**Metabolites of young Dioscorea polystachya (Chinese yam) bulbils at initiation, positive-mode LC-MS**

Bulbils are axillary aerial tubers of Chinese yam that store nutrients and propagate the plant vegetatively. Field-grown Tiegun yam bulbils were harvested at the initiation stage, 70 days after planting, and aqueous-methanol extracts of frozen tissue were profiled by untargeted reversed-phase LC-MS in positive ion mode.

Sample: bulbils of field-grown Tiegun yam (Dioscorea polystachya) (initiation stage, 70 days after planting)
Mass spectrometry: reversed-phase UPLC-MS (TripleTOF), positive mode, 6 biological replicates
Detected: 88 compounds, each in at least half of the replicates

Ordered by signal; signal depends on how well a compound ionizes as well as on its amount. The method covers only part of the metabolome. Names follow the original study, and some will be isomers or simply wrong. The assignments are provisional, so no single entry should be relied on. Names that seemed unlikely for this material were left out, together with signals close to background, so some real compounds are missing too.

Dioscin
Pheophorbide A
MG 18:2
12-OPDA
13-OxoODE
LPC 16:0
LPC 18:2
Glycerophosphocholine
Isoleucine
Phenylalanine
Pantothenic acid
9-HOTrE
Batatasin I
Ile-Pro
MG 16:0
MG 18:1
LPC 18:1
Trigonelline
Glutamine
LPE 16:0
Ferulic acid
Leu-Leu
Arginine
Methionine
Ser-Leu
Thr-Leu
Ile-Leu
Guanosine
Asp-Ile
Leu-Val
Tyramine
Glu-Leu
5'-Methylthioadenosine
LPE 18:2
Citric acid
Val-Phe
Leu-Glu
AMP
Deoxyadenosine
Valine
12-Hydroxyjasmonic acid
Val-Pro
Allantoin
Tyr-Leu
Glucose 1-phosphate
Ala-Leu
Thr-Phe
Aspartic acid
Proline
Uridine
Val-Val
His-Phe
Gln-Phe
LPE 18:1
Val-Glu
Guanine
Ile-Ile
Gly-Leu
Nicotinic acid
Glu-Phe
Trp-Ile
Val-Trp
UMP
Arg-Phe
FA 16:1
Leu-Gly
Tyr-Ile
Pyroglutamic acid
Abscisic acid
Syringic acid
Sinapic acid
Riboflavin
Leu-Ala
Trp-Glu
Glu-Tyr
Tyr-Glu
Trp-Ser
4-Hydroxybenzoic acid
Tyr-Phe
Val-Gln
Pipecolic acid
Trp-Phe
Jasmonic acid
Catechin
Trp-Thr
Hypoxanthine
LPE 18:3
Glu-Glu

Dioscin, the characteristic steroidal saponin of yams, ranks first, closely followed by the chlorophyll breakdown product pheophorbide A and monoacylglycerol 18:2. Oxylipins such as 12-OPDA and 13-OxoODE, lysophosphatidylcholines and batatasin I, a phenanthrene known from yam, are also prominent. Numerous dipeptides and free amino acids fill the lower ranks.